== DG 18:2_18:2 ==

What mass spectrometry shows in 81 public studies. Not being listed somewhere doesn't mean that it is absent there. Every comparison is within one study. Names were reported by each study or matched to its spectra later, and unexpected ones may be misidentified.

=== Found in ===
- blood plasma (Homo sapiens) | 11 studies
- feces (Homo sapiens) | 9 studies
- liver (Mus musculus) | 7 studies
- heart (Mus musculus) | 5 studies
- blood serum (Homo sapiens) | 3 studies
- blood serum (Mus musculus) | 3 studies
- feces (Mus musculus) | 3 studies
- blood plasma (Mus musculus) | 3 studies
- root (Arabidopsis thaliana) | 2 studies
- shoot (Arabidopsis thaliana) | 2 studies
- colon (Mus musculus) | 2 studies
- colon contents (Mus musculus) | 2 studies
- seed (Arabidopsis thaliana) | 1 study
- wing (Bombyx mori) | 1 study
- seed (Coffea arabica) | 1 study
- kidney marrow (Danio rerio) | 1 study
- liver (Eleutheronema tetradactylum) | 1 study
- cultured cells (Emiliania huxleyi) | 1 study
- cultured cells (Emiliania huxleyi with Emiliania huxleyi virus) | 1 study
- mycelium (Fusarium oxysporum) | 1 study
- blood serum (Gallus gallus) | 1 study
- tuber (Gastrodia elata with Heyndrickxia coagulans) | 1 study
- HEK293T cells (Homo sapiens) | 1 study
- colorectal tumor (Homo sapiens) | 1 study
- stomach (Homo sapiens) | 1 study
- breast milk (Homo sapiens) | 1 study
- sputum (Homo sapiens) | 1 study
- saliva (Homo sapiens) | 1 study
- meningioma (Homo sapiens) | 1 study
- seed (Medicago truncatula) | 1 study
- gastrocnemius muscle (Mus musculus) | 1 study
- cecal contents (Mus musculus) | 1 study
- skin (Mus musculus) | 1 study
- tear fluid (Mus musculus) | 1 study
- milk (Mus musculus) | 1 study
- colon contents (Mus musculus with Toxoplasma gondii) | 1 study
- intestinal contents (Mus musculus) | 1 study
- intestinal contents (Mus musculus with Escherichia coli) | 1 study
- stomach (Mus musculus) | 1 study
- epididymal white adipose tissue (Mus musculus) | 1 study
- skeletal muscle (Mus musculus) | 1 study
- visceral white adipose tissue (Mus musculus) | 1 study
- embryonic stem cells (Mus musculus) | 1 study
- kidney (Mus musculus) | 1 study
- colon contents (Mus musculus with Trichinella spiralis) | 1 study
- left ventricle (Papio anubis) | 1 study
- cecal content (Rattus norvegicus) | 1 study
- blood serum (Rattus norvegicus) | 1 study
- intestinal contents (Salmo salar) | 1 study
- backfat (Sus scrofa) | 1 study
- abdominal subcutaneous adipose tissue (Sus scrofa) | 1 study
- perivascular adipose tissue (Sus scrofa) | 1 study
- bone marrow adipose tissue (Sus scrofa) | 1 study
- mesenteric adipose tissue (Sus scrofa) | 1 study
- epicardial adipose tissue (Sus scrofa) | 1 study
- omental adipose tissue (Sus scrofa) | 1 study
- subcutaneous adipose tissue (Sus scrofa) | 1 study
- intermuscular adipose tissue (Sus scrofa) | 1 study
- mammary adipose tissue (Sus scrofa) | 1 study
- pericardial adipose tissue (Sus scrofa) | 1 study
- perirenal adipose tissue (Sus scrofa) | 1 study
- retroperitoneal adipose tissue (Sus scrofa) | 1 study
- spleen-associated adipose tissue (Sus scrofa) | 1 study
- liver (Sus scrofa) | 1 study
- anther (Triticum aestivum with Fusarium graminearum) | 1 study
- berry (Vitis vinifera) | 1 study

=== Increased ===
- 30% DDGS diet vs control diet, in backfat of finishing pigs: 2.2-fold (n=6)
- transplant recipients without GvHD (day 90) vs healthy sibling donors, in EDTA blood plasma of adults: 1.9-fold (n=31)
- transplant recipients without GVHD (day 90) vs healthy sibling donors, in human EDTA blood plasma from adults in HLA-identical sibling stem cell transplant pairs: 1.9-fold (n=30)
- transplant recipients at acute GVHD onset vs healthy sibling donors, in human EDTA blood plasma from adults in HLA-identical sibling stem cell transplant pairs: 1.8-fold (n=26)
- doxorubicin (5 mg/kg weekly, 5 weeks) vs saline, in feces of male C57BL/6 mice: 5.3-fold (n=8)

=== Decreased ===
- high-fat diet vs standard diet, wild type, in blood serum of adult male C57BL/6J mice: 3.4-fold (n=4)
- high-fat diet vs standard diet, NQO1 transgenic, in blood serum of adult male C57BL/6J mice: 3.6-fold (n=5)
- acute Toxoplasma gondii ME49 infection (day 10) vs PBS-gavaged uninfected, in colonic contents of female C57BL/6J mice: 3.2-fold (n=6)
- high-fat diet vs standard diet, wild type, in epididymal white adipose tissue of adult male C57BL/6J mice: 4.3-fold (n=5)
- two-hit HFpEF (high-fat diet + L-NAME) vs control, in heart tissue of mice: 2.5-fold (n=3)
- ischemia-reperfusion injury (45 days) vs uninjured, aged mice, in kidneys of male C57BL/6J mice: 1.5-fold (n=3)
- high-fat diet vs standard diet, wild type, in liver of adult male C57BL/6J mice: 6.1-fold (n=5)
- high-fat diet vs standard diet, NQO1 transgenic, in liver of adult male C57BL/6J mice: 5.3-fold (n=5)
- high-fat diet vs standard diet, wild type, in skeletal muscle of adult male C57BL/6J mice: 6.7-fold (n=5)
- high-fat diet vs standard diet, NQO1 transgenic, in skeletal muscle of adult male C57BL/6J mice: 7.2-fold (n=5)
- high-fat diet vs standard diet, wild type, in visceral white adipose tissue of adult male C57BL/6J mice: 5.4-fold (n=5)
- high-fat diet vs standard diet, NQO1 transgenic, in visceral white adipose tissue of adult male C57BL/6J mice: 8.9-fold (n=5)